Metabolites detected in cultured human keloid and normal skin fibroblasts (negative-mode LC-MS)

Keloids are benign but invasive overgrowths of scar tissue driven by overactive dermal fibroblasts, and radiotherapy after surgical excision is one way of preventing their return. Primary fibroblasts grown from human keloids and from normal skin were profiled by untargeted liquid chromatography–mass spectrometry. The keloid fibroblasts were either left untreated or collected three days after a single 8 Gy dose of X-rays. This list names the compounds identified across all of these cultures together, without amounts.

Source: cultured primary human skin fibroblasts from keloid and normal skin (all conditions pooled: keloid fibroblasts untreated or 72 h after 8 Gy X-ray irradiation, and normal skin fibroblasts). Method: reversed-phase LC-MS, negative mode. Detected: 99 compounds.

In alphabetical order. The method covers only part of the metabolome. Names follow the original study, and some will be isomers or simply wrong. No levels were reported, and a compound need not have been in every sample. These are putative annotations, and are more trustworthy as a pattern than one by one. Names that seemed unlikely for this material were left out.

15-HETE
2-Aminoadipic acid
2-Hydroxy-3-methylbutyric acid
2-Hydroxybutyric acid
2-Hydroxyglutaric acid
2-Phosphoglyceric acid
3-Methyl-2-oxovaleric acid
6-Phosphogluconic acid
9-HODE
Aconitic acid
ADP
Ala-Gly
Ala-Ile
Ala-Leu
Ala-Val
Alanine
Arachidonic acid
Aspartic acid
Cer 32:1;O2
Cer 34:2;O2
Citric acid
Cysteine-glutathione disulfide
Deoxycytidine
Dihomo-gamma-linolenic acid
Docosahexaenoic acid
Docosapentaenoic acid
EPA
FA 20:2
FA 22:4
FAD
FMN
Folic acid
Fructose 6-phosphate
GDP-fucose
Glucose 6-phosphate
Glutathione disulfide
Glycerophosphoinositol
Guanosine
HexCer 18:1;O2/16:0
IMP
Inosine
Ketoleucine
LPC 18:1
LPC 20:4
LPC O-16:0
LPE 16:0
LPE 16:1
LPE 18:0
LPE 18:1
LPE 18:2
LPE 20:4
LPE 22:4
LPE 22:5
LPE 22:6
LPE P-16:0
LPE P-18:0
LPE P-18:1
Malic acid
myo-Inositol
N-Acetylalanine
N-Acetylaspartic acid
N-Acetylglucosamine 6-phosphate
N-Acetylglutamic acid
NAD+
NADP+
Pantothenic acid
PC 32:0
PC O-18:0/20:4
PE 18:1_18:1
PE 18:1_20:4
PE 34:1
PE 36:4
PE 38:3
PE 38:4
PE 38:6
PE P-16:0/18:1
PE P-16:0/18:2
PE P-16:0/22:4
Phenylalanine
Phosphate
Phosphoenolpyruvic acid
Phosphoethanolamine
PS 18:0_18:1
PS 18:0_20:4
PS 18:0_22:4
Pseudouridine
Riboflavin
Sedoheptulose 7-phosphate
SM 42:2;O2
Taurine
Tryptophan
UDP
UDP-galactose
UDP-N-acetylgalactosamine
UMP
Uridine
Xanthine
Xanthosine
Xylulose 5-phosphate

Phosphorylated intermediates of glycolysis and the pentose phosphate pathway are well represented, among them glucose 6-phosphate, phosphoenolpyruvate, 6-phosphogluconate and sedoheptulose 7-phosphate. So are nucleotide sugars used for glycosylation, such as UDP-galactose, UDP-N-acetylgalactosamine and GDP-fucose. Lipids make up much of the rest, including many lysophosphatidylethanolamines, ethanolamine plasmalogens and free polyunsaturated fatty acids such as arachidonic acid and docosahexaenoic acid.